Cer 18:2;O2/20:0

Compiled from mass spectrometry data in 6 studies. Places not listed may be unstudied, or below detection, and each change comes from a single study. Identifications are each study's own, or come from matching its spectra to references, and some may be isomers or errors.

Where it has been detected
heart (Mus musculus); 3 studies
blood serum (Homo sapiens); 1 study
skin (Mus musculus); 1 study
bone marrow-derived megakaryocytes (Mus musculus); 1 study